== Asp-Ile ==

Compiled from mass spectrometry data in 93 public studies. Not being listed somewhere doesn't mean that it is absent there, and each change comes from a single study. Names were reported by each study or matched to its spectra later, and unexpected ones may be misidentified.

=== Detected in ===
feces (Mus musculus)	9 studies
feces (Homo sapiens)	8 studies
rumen fluid (Bos taurus)	4 studies
colon contents (Mus musculus)	4 studies
cecal contents (Mus musculus)	3 studies
blood plasma (Homo sapiens)	2 studies
brain (Mus musculus)	2 studies
cecal contents (Rattus norvegicus)	2 studies
blood serum (Rattus norvegicus)	2 studies
feces (Rattus norvegicus)	2 studies
fruiting body (Auricularia heimuer)	1 study
MDBK cells (Bos taurus)	1 study
feces (Bos taurus)	1 study
leaf (Bougainvillea spectabilis)	1 study
inflorescence (Cannabis sativa)	1 study
skeletal muscle (Capra hircus)	1 study
rumen fluid (Capra hircus)	1 study
antler tip mesenchyme (Cervus nippon)	1 study
leaf (Chimonobambusa quadrangularis)	1 study
mycelium (Diaporthe nobilis with Bacillus velezensis)	1 study
bulbil (Dioscorea polystachya)	1 study
biofilm (Enterococcus faecalis)	1 study
mycelium (Fusarium oxysporum)	1 study
cecal contents (Gallus gallus)	1 study
jejunal contents (Gallus gallus)	1 study
liver (Gallus gallus)	1 study
subcutaneous adipose tissue (Gallus gallus domesticus)	1 study
tuber (Gastrodia elata with Heyndrickxia coagulans)	1 study
cultured cells (Hannaella zeae)	1 study
AGS cells (Homo sapiens)	1 study
breast milk (Homo sapiens)	1 study
saliva (Homo sapiens)	1 study
cultured cells (Klebsiella pneumoniae)	1 study
intestinal contents (Larimichthys crocea)	1 study
hemolymph (Macrobrachium rosenbergii)	1 study
intestinal contents (Micropterus salmoides)	1 study
heart (Mus musculus)	1 study
heart left ventricle (Mus musculus)	1 study
blood serum (Mus musculus)	1 study
feces (Mus musculus with Saccharomyces boulardii)	1 study
blood plasma (Mus musculus)	1 study
CD4+ T cells (Mus musculus)	1 study
colon (Mus musculus)	1 study
colonic contents (Mus musculus)	1 study
gut contents (Mus musculus)	1 study
cultured cells (Nostoc sp.)	1 study
longissimus dorsi muscle (Oryctolagus cuniculus)	1 study
rumen fluid (Ovis aries)	1 study
longissimus dorsi muscle (Ovis aries)	1 study
cultured cells (Proteus mirabilis)	1 study
liver (Rattus norvegicus)	1 study
liver (Silurus meridionalis)	1 study
intestinal contents (Siniperca chuatsi)	1 study
cultured cells (Streptomyces coelicolor)	1 study
cervix (Sus scrofa)	1 study
feces (Trachemys scripta elegans)	1 study
mycelium (Verticillium dahliae)	1 study
soil (microbial community with Glycine max)	1 study

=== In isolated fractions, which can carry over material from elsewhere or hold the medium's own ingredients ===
cultured cells, culture medium (Pseudarthrobacter oxydans)	2 studies
cultured cells, culture medium (Akkermansia muciniphila)	1 study
flower, culture medium (Dendrobium officinale)	1 study
cultured cells, culture medium (Enterococcus faecium)	1 study
leaf, nanovesicles (Eruca vesicaria subsp. sativa)	1 study
cultured cells, culture medium (Lacticaseibacillus rhamnosus)	1 study
cultured cells, culture medium (Limosilactobacillus fermentum)	1 study
cultured cells, culture medium (Saccharomyces cerevisiae)	1 study
cultured cells, culture medium (Saccharomyces cerevisiae with Weissella confusa)	1 study
cultured cells, culture medium (Weissella confusa)	1 study
synthetic bacterial community culture, culture medium (microbial community)	1 study

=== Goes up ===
feces of mice | DSS-induced colitis vs healthy | 4.4× (n=9)
liver of 90-week-old Rhode Island Red hens | mild to moderate hepatic steatosis vs healthy liver | 2× (n=7)

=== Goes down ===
bulbils of field-grown Tiegun yam (Dioscorea polystachya) | expansion stage (115 days) vs initiation stage (70 days) | 2.2× (n=6)
cecal contents of mice | intestinal Muc2 knockout vs wild type, both with cerulein-induced acute pancreatitis | 1.8× (n=5)
left ventricular myocardium of male C57BL/6J mice | myocardial ischemia-reperfusion (infarct border zone) vs sham | 1.7× (n=8)